Sterol composition of the pons in 6-week-old female C57BL/6J mice

The pons was dissected by hand from the brains of young adult female C57BL/6J mice, following a standard mouse brain atlas. Sterols were extracted and treated with alkali to release esterified forms. They were then tagged with picolinic acid and measured by liquid chromatography with ion mobility mass spectrometry. Each sterol was identified by matching its mass, retention time, collision cross-section and fragment spectrum against a library.

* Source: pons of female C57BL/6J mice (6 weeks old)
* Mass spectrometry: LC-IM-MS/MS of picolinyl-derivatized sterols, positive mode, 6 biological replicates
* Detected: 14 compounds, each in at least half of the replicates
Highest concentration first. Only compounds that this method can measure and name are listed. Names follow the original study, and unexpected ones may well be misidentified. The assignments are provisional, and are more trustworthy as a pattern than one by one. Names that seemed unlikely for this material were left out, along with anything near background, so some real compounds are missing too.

| rank | name |
| --- | --- |
| 1 | Cholesterol |
| 2 | Desmosterol |
| 3 | Zymosterol |
| 4 | 7-Dehydrocholesterol |
| 5 | Cholestanol |
| 6 | Campesterol |
| 7 | beta-Sitosterol |
| 8 | 24,25-Dihydrolanosterol |
| 9 | 5,6alpha-Epoxycholesterol |
| 10 | 7-Ketocholesterol |
| 11 | Lanosterol |
| 12 | 7alpha-Hydroxycholesterol |
| 13 | 4beta-Hydroxycholesterol |
| 14 | 26-Hydroxycholesterol |

Cholesterol dominates, followed by desmosterol, zymosterol and 7-dehydrocholesterol, which are intermediates of cholesterol synthesis that the brain makes in situ. Campesterol and beta-sitosterol are plant sterols that can only come from the diet.